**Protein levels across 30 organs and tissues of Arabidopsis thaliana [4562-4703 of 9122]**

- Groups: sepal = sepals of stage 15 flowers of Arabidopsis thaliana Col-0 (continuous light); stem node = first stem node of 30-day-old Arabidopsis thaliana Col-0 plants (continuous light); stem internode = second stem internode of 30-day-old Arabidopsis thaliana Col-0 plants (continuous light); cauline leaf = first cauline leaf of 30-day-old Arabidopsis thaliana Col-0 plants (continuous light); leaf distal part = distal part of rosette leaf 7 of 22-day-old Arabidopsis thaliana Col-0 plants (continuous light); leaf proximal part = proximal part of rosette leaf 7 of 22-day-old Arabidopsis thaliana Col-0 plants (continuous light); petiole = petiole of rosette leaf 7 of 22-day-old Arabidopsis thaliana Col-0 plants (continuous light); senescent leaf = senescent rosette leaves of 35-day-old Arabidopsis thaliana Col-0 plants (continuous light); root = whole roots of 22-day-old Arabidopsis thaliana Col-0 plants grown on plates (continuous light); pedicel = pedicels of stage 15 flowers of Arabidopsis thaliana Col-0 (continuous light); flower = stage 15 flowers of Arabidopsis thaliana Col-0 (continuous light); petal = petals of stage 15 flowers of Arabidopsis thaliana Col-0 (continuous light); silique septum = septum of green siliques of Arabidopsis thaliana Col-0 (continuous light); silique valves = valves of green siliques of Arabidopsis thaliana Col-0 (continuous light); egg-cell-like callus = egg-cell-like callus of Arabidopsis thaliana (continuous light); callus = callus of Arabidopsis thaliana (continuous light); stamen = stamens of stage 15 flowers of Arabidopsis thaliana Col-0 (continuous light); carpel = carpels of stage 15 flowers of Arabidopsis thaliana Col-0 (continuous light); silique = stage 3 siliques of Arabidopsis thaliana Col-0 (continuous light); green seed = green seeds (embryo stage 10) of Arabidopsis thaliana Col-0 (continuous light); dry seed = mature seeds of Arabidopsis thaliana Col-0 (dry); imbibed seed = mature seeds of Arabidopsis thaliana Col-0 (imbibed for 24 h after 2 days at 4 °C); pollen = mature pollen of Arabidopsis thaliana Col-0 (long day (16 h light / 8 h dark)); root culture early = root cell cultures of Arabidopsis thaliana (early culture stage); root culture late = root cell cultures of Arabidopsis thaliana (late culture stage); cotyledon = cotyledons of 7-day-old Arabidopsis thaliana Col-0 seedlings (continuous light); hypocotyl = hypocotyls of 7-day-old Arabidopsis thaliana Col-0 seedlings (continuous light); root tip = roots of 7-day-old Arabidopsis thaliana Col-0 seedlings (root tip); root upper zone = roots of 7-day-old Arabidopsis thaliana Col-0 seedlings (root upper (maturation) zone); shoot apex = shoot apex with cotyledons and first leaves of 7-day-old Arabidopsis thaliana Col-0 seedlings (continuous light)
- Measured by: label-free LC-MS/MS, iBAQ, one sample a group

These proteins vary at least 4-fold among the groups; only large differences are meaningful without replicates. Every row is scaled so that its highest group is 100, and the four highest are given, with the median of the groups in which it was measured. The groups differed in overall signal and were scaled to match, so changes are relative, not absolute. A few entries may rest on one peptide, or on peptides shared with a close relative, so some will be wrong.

SKL2 (Probable inactive shikimate kinase like 2, chloroplastic) [O82290]: cotyledon (100), shoot apex (83), leaf proximal part (57), leaf distal part (54), median of 30 (9); RBP47B' (Polyadenylate-binding protein RBP47B') [Q8VXZ9]: root culture early (100), egg-cell-like callus (94), callus (82), root culture late (65), median of 30 (36); PRS3 (Ribose-phosphate pyrophosphokinase 3, chloroplastic) [Q93Z66]: pollen (100), root culture late (87), egg-cell-like callus (47), root culture early (40), median of 30 (20); At2g24370 (RING-type E3 ubiquitin transferase) [AT2G24370]: pollen (100), stamen (18), flower (3), root tip (2), median of 24 (<1); TPS18 (Terpenoid synthase 18) [Q9LUE2]: silique septum (100), silique (60), carpel (14), flower (5), median of 27 (<1); At3g53650 (Histone H2B.8) [Q9LFF6]: root culture early (100), root culture late (71), petal (70), carpel (39), median of 29 (17); CUL1 (Cullin-1) [Q94AH6]: root culture early (100), root culture late (86), pollen (73), callus (51), median of 30 (32); SCL30A (Serine/arginine-rich SC35-like splicing factor SCL30A) [Q9LHP2]: root culture early (100), root culture late (92), carpel (77), egg-cell-like callus (71), median of 30 (34); SG1 (protein SLOW GREEN 1, chloroplastic) [Q9LS48]: shoot apex (100), cotyledon (92), cauline leaf (69), dry seed (59), median of 30 (23); At1g16740 (50S ribosomal protein L20) [AT1G16740]: root culture early (100), root tip (78), root upper zone (64), root culture late (55), median of 30 (16); STP1 (Sugar transport protein 1) [P23586]: stem node (100), egg-cell-like callus (86), stem internode (71), silique septum (47), median of 30 (22); SCE1 (SUMO-conjugating enzyme SCE1) [Q42551]: root culture early (100), root culture late (75), egg-cell-like callus (74), carpel (72), median of 30 (24); CXE1 (Probable carboxylesterase 1) [Q9LMA7]: green seed (100), silique septum (20), stem node (12), root (10), median of 26 (4); LPPG (Lipid phosphate phosphatase gamma) [Q6NLA5]: pollen (100), stamen (35), root (30), cotyledon (30), median of 30 (18); At3g01230 (Splicing regulatory glutamine/lysine-rich-like protein) [AT3G01230]: pollen (100), stamen (17), flower (4), petal (3), median of 15 (2); APX6 (Putative L-ascorbate peroxidase 6) [Q8GY91]: silique valves (100), senescent leaf (82), cauline leaf (66), sepal (56), median of 30 (12); At4g27270 (Probable NAD(P)H dehydrogenase (quinone) FQR1-like 1) [Q6NQE2]: pollen (100), root upper zone (32), imbibed seed (21), root (21), median of 30 (10); LCR24 (Defensin-like protein 163) [Q8LFM0]: silique septum (100), silique (81), carpel (18), flower (4), median of 6 (4); PUX10 (Plant UBX domain-containing protein 10) [Q9M0N1]: pollen (100), root culture late (75), dry seed (73), root culture early (54), median of 30 (29); BUB3.3 (Mitotic checkpoint protein BUB3.3) [F4I241]: imbibed seed (100), root culture early (13), carpel (9), flower (5), median of 22 (1); At2g29590 (Acyl-coenzyme A thioesterase 13) [AT2G29590]: imbibed seed (100), pollen (15), silique septum (14), shoot apex (12), median of 30 (5); CRRSP61 (Putative cysteine-rich repeat secretory protein 61) [Q9M2I5]: egg-cell-like callus (100), pollen (82), petal (17), stamen (13), median of 15 (<1); MFDX2 (Adrenodoxin-like protein 2, mitochondrial) [Q8S904]: callus (100), root culture early (59), imbibed seed (58), pollen (39), median of 30 (27); PIP2-5 (Probable aquaporin PIP2-5) [Q9SV31]: egg-cell-like callus (100), root culture late (56), silique septum (33), carpel (28), median of 28 (5).
GRH1 (GRR1-like protein 1) [Q9ZR12]: root tip (100), petal (82), silique (65), pedicel (64), median of 30 (25); VIP1 (Transcription factor VIP1) [Q9MA75]: root culture late (100), imbibed seed (81), root culture early (64), dry seed (58), median of 30 (21); PCR1 (Protein PLANT CADMIUM RESISTANCE 1) [Q9LQU2]: leaf proximal part (100), senescent leaf (63), cauline leaf (32), leaf distal part (9), median of 14 (2); At2g19970 (At2g19970) [AT2G19970]: callus (100), root upper zone (47), root (17), imbibed seed (12), median of 27 (<1); PAPP5 (Serine/threonine-protein phosphatase 5) [Q84XU2]: pollen (100), root upper zone (90), cotyledon (84), egg-cell-like callus (75), median of 30 (47); At1g66680 (AR401) [AT1G66680]: root culture early (100), root tip (74), root upper zone (68), root culture late (55), median of 30 (40); RIC3 (CRIB domain-containing protein RIC3) [F4I5N6]: pollen (100), stamen (10), root upper zone (3), flower (2), median of 13 (2); At5g55530 ((thale cress) hypothetical protein) [AT5G55530]: root culture early (100), root culture late (70), callus (64), egg-cell-like callus (63), median of 30 (38); LOX6 (Lipoxygenase 6, chloroplastic) [Q9CAG3]: petal (100), stamen (61), sepal (41), stem internode (39), median of 30 (11); MAP1A (Methionine aminopeptidase 1A) [Q9SLN5]: callus (100), root culture early (100), egg-cell-like callus (74), root tip (72), median of 30 (48); RABA2D (Ras-related protein RABA2d) [Q9FIF9]: pollen (100), root (23), stem node (19), root tip (16), median of 30 (7); At5g20140 ((thale cress) hypothetical protein) [AT5G20140]: leaf distal part (100), leaf proximal part (83), cotyledon (72), cauline leaf (66), median of 30 (13); U2B'' (U2 small nuclear ribonucleoprotein B'') [O22922]: root culture late (100), egg-cell-like callus (80), dry seed (78), carpel (77), median of 30 (21); AL6 (PHD finger protein ALFIN-LIKE 6) [Q8S8M9]: root culture late (100), root culture early (73), dry seed (46), carpel (36), median of 30 (10); G6PD1 (Glucose-6-phosphate 1-dehydrogenase 1, chloroplastic) [Q43727]: leaf proximal part (100), leaf distal part (94), cauline leaf (90), shoot apex (83), median of 30 (23); AK1 (Aspartokinase 1, chloroplastic) [Q9LYU8]: root culture early (100), root culture late (86), pollen (71), shoot apex (55), median of 30 (26); At2g25355 (Ribosomal RNA-processing protein 40) [AT2G25355]: root culture early (100), root culture late (53), egg-cell-like callus (45), callus (44), median of 30 (13); At4g05540 (P-loop containing nucleoside triphosphate hydrolases superfamily protein) [AT4G05540]: leaf distal part (100), cotyledon (80), stem internode (18), leaf proximal part (17), median of 21 (3); CARK1 (Receptor-like cytoplasmic kinase 1) [Q9LUT0]: silique valves (100), leaf proximal part (88), cauline leaf (88), leaf distal part (58), median of 30 (32); TOL1 (TOM1-like protein 1) [Q9LFL3]: stem internode (100), green seed (88), root culture late (85), silique septum (83), median of 30 (51); At2g20920 ((thale cress) hypothetical protein) [AT2G20920]: cotyledon (100), cauline leaf (84), leaf proximal part (73), senescent leaf (71), median of 29 (16); AXR4 (Protein AUXIN RESPONSE 4) [Q9FZ33]: stem internode (100), stem node (98), callus (87), root tip (71), median of 30 (43); TOM40-2 (Probable mitochondrial import receptor subunit TOM40-2) [Q9SX55]: egg-cell-like callus (100), pollen (76), root culture early (49), root culture late (23), median of 28 (2); At5g03460 ((thale cress) hypothetical protein) [AT5G03460]: pollen (100), root upper zone (71), root (70), root tip (60), median of 30 (37).
HMGB3 (High mobility group B protein 3) [P93047]: silique septum (100), flower (61), green seed (58), stem node (41), median of 29 (19); At3g22520 (DUF7081 domain-containing protein) [AT3G22520]: egg-cell-like callus (100), root culture late (68), callus (64), carpel (50), median of 30 (19); FTSH3 (ATP-dependent zinc metalloprotease FTSH 3, mitochondrial) [Q84WU8]: root culture early (100), root culture late (96), pollen (77), root upper zone (77), median of 30 (33); PMK (Phosphomevalonate kinase, peroxisomal) [Q9C6T1]: senescent leaf (100), pollen (79), cotyledon (76), petiole (75), median of 30 (56); SYNC2 (Asparagine--tRNA ligase, cytoplasmic 2) [Q9SW95]: silique septum (100), stem node (58), silique valves (36), stem internode (34), median of 30 (10); LSF2 (Phosphoglucan phosphatase LSF2, chloroplastic) [Q9SRK5]: cotyledon (100), leaf distal part (69), cauline leaf (63), petiole (63), median of 30 (22); BHLH81 (Transcription factor bHLH81) [Q9M0R0]: stem internode (100), silique valves (58), cauline leaf (34), petal (28), median of 29 (7); RAPTOR1 (Regulatory-associated protein of TOR 1) [Q93YQ1]: root culture early (100), egg-cell-like callus (92), green seed (84), stem internode (78), median of 30 (21); TPR3 [AT1G04190]: root culture early (100), pollen (90), egg-cell-like callus (78), root tip (68), median of 30 (40); At1g47280 (At1g47280) [AT1G47280]: pollen (100), stamen (22), flower (6), petal (2), median of 9 (1); At5g10740 (Probable protein phosphatase 2C 69) [Q8LAY8]: pollen (100), stamen (14), dry seed (11), imbibed seed (10), median of 30 (2); NRPB2 (DNA-directed RNA polymerase II subunit 2) [P38420]: root culture early (100), egg-cell-like callus (78), callus (68), root culture late (58), median of 30 (29); At3g32930 (6,7-dimethyl-8-ribityllumazine synthase) [AT3G32930]: shoot apex (100), leaf distal part (89), cotyledon (88), leaf proximal part (71), median of 30 (23); At1g19480 (HhH-GPD domain-containing protein) [AT1G19480]: root culture early (100), pedicel (91), silique valves (67), carpel (59), median of 30 (3); LPR1 (Multicopper oxidase LPR1) [F4I4K5]: green seed (100), petal (94), stamen (55), flower (53), median of 30 (5); F6'H1 (Feruloyl CoA ortho-hydroxylase 1) [Q9LHN8]: root tip (100), root upper zone (78), root (59), root culture late (8), median of 21 (<1); TPK1 (Thiamine pyrophosphokinase 1) [B9DGU7]: silique valves (100), imbibed seed (91), senescent leaf (87), callus (77), median of 30 (28); P4H3 (Probable prolyl 4-hydroxylase 3) [Q9LN20]: pollen (100), green seed (73), imbibed seed (45), stamen (40), median of 30 (14); RPL13AD (Large ribosomal subunit protein uL13w) [Q9FKC0]: pollen (100), green seed (100), imbibed seed (85), pedicel (78), median of 30 (27); LNK1 (Protein LNK1) [A8MQN2]: imbibed seed (100), green seed (17), silique (3), leaf distal part (2), median of 26 (<1); GRF8 (14-3-3-like protein G-BOX factor 14 kappa) [P48348]: imbibed seed (100), sepal (87), dry seed (81), leaf distal part (81), median of 30 (52); PER11 (Peroxidase 11) [Q96519]: green seed (100), root (21), dry seed (14), root upper zone (12), median of 26 (<1); ADPG2 (Polygalacturonase ADPG2) [Q8RY29]: senescent leaf (100), dry seed (33), stamen (27), callus (11), median of 21 (1); AT5G05500: root tip (100), root upper zone (74), root (71), hypocotyl (26), median of 13 (<1).
At1g20890 (Caveolin-1 protein) [AT1G20890]: egg-cell-like callus (100), petal (36), stamen (25), pollen (13), median of 20 (1); At2g20280 (Zinc finger CCCH domain-containing protein 21) [Q9SK74]: pollen (100), root culture early (53), green seed (42), carpel (42), median of 30 (31); WDR55 (WD repeat-containing protein 55) [O80775]: pollen (100), root culture early (87), root tip (53), callus (38), median of 30 (11); At5g46580 (Pentatricopeptide repeat-containing protein At5g46580, chloroplastic) [Q9LS25]: shoot apex (100), cotyledon (69), leaf distal part (54), leaf proximal part (35), median of 30 (3); SYT5 (Synaptotagmin-5) [Q8L706]: silique valves (100), stem internode (88), imbibed seed (73), stem node (73), median of 30 (51); SOT12 (Cytosolic sulfotransferase 12) [P52839]: callus (100), cauline leaf (42), root tip (41), leaf proximal part (30), median of 30 (10); SS3 (Starch synthase 3, chloroplastic/amyloplastic) [F4IAG2]: cotyledon (100), green seed (69), shoot apex (54), imbibed seed (50), median of 30 (13); RD29A (Low-temperature-induced 78 kDa protein) [Q06738]: stem node (100), stem internode (99), senescent leaf (80), sepal (58), median of 30 (12); FTSH11 (ATP-dependent zinc metalloprotease FTSH 11, chloroplastic/mitochondrial) [Q9FGM0]: shoot apex (100), cotyledon (79), leaf proximal part (79), root culture early (64), median of 30 (41); ABC1K8 (Protein ACTIVITY OF BC1 COMPLEX KINASE 8, chloroplastic) [Q93Y08]: cotyledon (100), leaf distal part (83), leaf proximal part (59), shoot apex (56), median of 30 (11); At5g59540 (1-aminocyclopropane-1-carboxylate oxidase homolog 12) [Q9LTH7]: cotyledon (100), hypocotyl (61), senescent leaf (58), shoot apex (43), median of 29 (8); At1g29380 (Carbohydrate-binding X8 domain superfamily protein) [AT1G29380]: silique septum (100), stem node (79), stem internode (73), silique valves (51), median of 25 (22); NAP1;4 (Nucleosome assembly protein 1;4) [F4JEI8]: pollen (100), stamen (10), root tip (2), flower (2), median of 16 (<1); At1g07850 (Glycosyltransferase) [AT1G07850]: pollen (100), stamen (16), cauline leaf (2), petal (2), median of 19 (<1); NPC4 (Non-specific phospholipase C4) [Q9SRQ7]: imbibed seed (100), green seed (81), dry seed (79), silique septum (31), median of 30 (2); At1g60990 (Putative transferase At1g60990, chloroplastic) [Q681Y3]: cotyledon (100), shoot apex (56), leaf distal part (50), leaf proximal part (46), median of 30 (12); At1g19450 (Sugar transporter ERD6-like 4) [Q93YP9]: silique valves (100), cauline leaf (70), leaf proximal part (61), green seed (52), median of 30 (34); KIN14F (Kinesin-like protein KIN-14F) [Q8W1Y3]: petiole (100), leaf distal part (9), root upper zone (7), callus (6), median of 26 (<1); At1g33810 (Uncharacterized protein) [AT1G33810]: cotyledon (100), leaf distal part (82), shoot apex (82), leaf proximal part (72), median of 30 (24); AGD1 (ADP-ribosylation factor GTPase-activating protein AGD1) [Q9FIT8]: pollen (100), stamen (8), root upper zone (5), leaf distal part (3), median of 28 (<1); At1g79890 (RAD3-like DNA-binding helicase protein) [AT1G79890]: imbibed seed (100), petal (10), carpel (2), stamen (2), median of 19 (<1); VPS51 (Vacuolar protein sorting-associated protein 51 homolog) [Q0WQ75]: pollen (100), green seed (38), stem internode (35), dry seed (34), median of 30 (20); PRMT12 (Probable protein arginine N-methyltransferase 1.2) [O82210]: root culture early (100), root tip (45), root (25), root upper zone (21), median of 29 (3); UGT74E2 (UDP-glycosyltransferase 74E2) [Q9SYK9]: sepal (100), silique valves (86), pedicel (35), silique septum (31), median of 29 (2).
RBG6 (Small ribosomal subunit protein mS86) [Q9FZ84]: root tip (100), root (82), root upper zone (80), root culture early (78), median of 29 (32); SPS4 (Sucrose-phosphate synthase 4) [F4JLK2]: cotyledon (100), sepal (59), cauline leaf (50), silique septum (46), median of 30 (14); At5g18420 (CCR4-NOT transcription complex subunit 11) [AT5G18420]: sepal (100), cauline leaf (74), silique valves (73), leaf distal part (72), median of 30 (32); MOR1 (Protein MOR1) [Q94FN2]: root culture early (100), pollen (38), carpel (30), silique (24), median of 30 (15); VHA-d1 (V-type proton ATPase subunit d1) [Q9LJI5]: silique valves (100), senescent leaf (55), sepal (45), pollen (35), median of 28 (13); At5g27450 (Mevalonate kinase) [P46086]: pollen (100), root upper zone (75), cotyledon (68), root tip (56), median of 30 (23); At5g25770 (Alpha/beta-Hydrolases superfamily protein) [AT5G25770]: silique septum (100), egg-cell-like callus (90), root culture late (75), silique valves (69), median of 30 (13); DHDPS2 (4-hydroxy-tetrahydrodipicolinate synthase 2, chloroplastic) [Q9FVC8]: root culture late (100), root culture early (88), cotyledon (81), shoot apex (73), median of 30 (43); PAT24 (Protein S-acyltransferase 24) [Q52T38]: senescent leaf (100), pollen (44), petiole (28), stem internode (28), median of 30 (20); NIC2 (Nicotinamidase 2) [Q9FMX7]: imbibed seed (100), dry seed (79), silique septum (36), silique valves (23), median of 28 (3); At4g29870 (At4g29870) [AT4G29870]: leaf distal part (100), petiole (94), shoot apex (88), pollen (84), median of 30 (35); EMB2369 (Leucine--tRNA ligase, chloroplastic/mitochondrial) [Q9XEA0]: cotyledon (100), shoot apex (74), cauline leaf (74), leaf distal part (67), median of 30 (11); At1g66900 ((thale cress) hypothetical protein) [AT1G66900]: pollen (100), stamen (19), cauline leaf (13), flower (9), median of 30 (5); At1g65020 (At1g65020) [AT1G65020]: green seed (100), imbibed seed (73), root culture early (65), dry seed (60), median of 30 (30); RBP47A (Polyadenylate-binding protein RBP47A) [F4I3B3]: root tip (100), root culture early (92), pollen (82), root upper zone (77), median of 30 (21); LAC17 (Laccase-17) [Q9FJD5]: stem internode (100), silique septum (73), stem node (66), stamen (56), median of 27 (5); AT5G64420: root culture early (100), root culture late (74), egg-cell-like callus (37), root tip (37), median of 30 (10); At2g31725 ((thale cress) hypothetical protein) [AT2G31725]: pollen (100), silique (90), pedicel (73), carpel (70), median of 30 (24); At5g62340 ((thale cress) hypothetical protein) [AT5G62340]: pedicel (100), egg-cell-like callus (77), leaf proximal part (60), root tip (56), median of 27 (15); MUR4 (UDP-arabinose 4-epimerase 1) [Q9SA77]: imbibed seed (100), pollen (62), stamen (15), carpel (6), median of 28 (2); AHL23 (AT-hook motif nuclear-localized protein 23) [O23620]: callus (100), egg-cell-like callus (93), root (35), root upper zone (31), median of 19 (4); AAP19-1 (AP-1 complex subunit sigma-1) [Q8LEZ8]: pollen (100), petiole (58), stem internode (58), sepal (53), median of 30 (31); CWINV3 (Beta-fructofuranosidase, insoluble isoenzyme CWINV3) [Q67XZ3]: stamen (100), petal (62), stem internode (40), stem node (39), median of 30 (13); At5g64380 (fructose-bisphosphatase) [AT5G64380]: leaf proximal part (100), cauline leaf (97), leaf distal part (86), silique valves (71), median of 30 (25).
AT1G25211: egg-cell-like callus (100), callus (69), carpel (64), root culture early (49), median of 30 (24); At1g02150 (Pentatricopeptide repeat-containing protein At1g02150) [Q8LPS6]: imbibed seed (100), cotyledon (92), shoot apex (86), leaf distal part (73), median of 30 (8); IMPA4 (Importin subunit alpha-4) [O80480]: pollen (100), stem internode (88), stem node (73), leaf distal part (65), median of 30 (38); CML14 (Probable calcium-binding protein CML14) [Q8VZ50]: imbibed seed (100), dry seed (90), pollen (56), green seed (46), median of 30 (27); AGD7 (ADP-ribosylation factor GTPase-activating protein AGD7) [O80925]: pollen (100), stem node (38), root tip (37), stem internode (36), median of 30 (25); OTU2 (OVARIAN TUMOR DOMAIN-containing deubiquitinating enzyme 2) [Q9LPT6]: stem internode (100), root tip (98), cotyledon (97), stamen (92), median of 30 (47); At4g28400 (Probable protein phosphatase 2C 58) [Q93YW5]: root (100), leaf distal part (99), cauline leaf (92), stem node (91), median of 30 (37); At4g25730 (Putative rRNA methyltransferase) [AT4G25730]: root culture early (100), root culture late (76), root upper zone (37), callus (36), median of 30 (7); At3g46100 (Histidine--tRNA ligase, chloroplastic/mitochondrial) [O82413]: leaf proximal part (100), cotyledon (84), shoot apex (49), cauline leaf (43), median of 30 (12); RIBA1 (Bifunctional riboflavin biosynthesis protein RIBA 1, chloroplastic) [P47924]: cotyledon (100), root culture early (97), shoot apex (68), leaf distal part (63), median of 30 (23); ADF10 (Actin-depolymerizing factor 10) [Q9LQ81]: pollen (100), root tip (42), dry seed (37), stamen (29), median of 20 (2); PRP4 (Proline-rich protein 4) [Q9T0I5]: petal (100), senescent leaf (35), sepal (34), cotyledon (33), median of 28 (8); ABCB4 (ABC transporter B family member 4) [O80725]: callus (100), root upper zone (87), root (86), root culture early (85), median of 30 (6); CKA2 (Casein kinase II subunit alpha-2) [Q08466]: pollen (100), egg-cell-like callus (75), root tip (56), stamen (54), median of 30 (35); GPX8 (Probable glutathione peroxidase 8) [Q8LBU2]: root culture late (100), petiole (67), root tip (61), leaf proximal part (56), median of 30 (27); HTD1 (Protein HEAT STRESS TOLERANT DWD 1) [Q9ZUN8]: root culture early (100), callus (71), egg-cell-like callus (62), root upper zone (52), median of 30 (22); ALB3 (Inner membrane protein ALBINO3, chloroplastic) [Q8LBP4]: cotyledon (100), leaf distal part (97), shoot apex (62), leaf proximal part (61), median of 29 (14); At5g41050 ((thale cress) hypothetical protein) [AT5G41050]: petal (100), sepal (39), leaf proximal part (35), cotyledon (34), median of 26 (16); PME15 (Probable pectinesterase 15) [Q9ZQA3]: silique septum (100), silique valves (32), sepal (<1), hypocotyl (<1), median of 11 (<1); At2g36885 (Expressed protein) [AT2G36885]: silique valves (100), dry seed (71), imbibed seed (67), pedicel (49), median of 30 (24); NPF8.1 (Protein NRT1/ PTR FAMILY 8.1) [Q9M390]: silique valves (100), silique septum (58), senescent leaf (46), green seed (44), median of 30 (16); At5g46200 (Neprosin PEP catalytic domain-containing protein) [AT5G46200]: pollen (100), stamen (36), flower (6), petal (3), median of 23 (<1).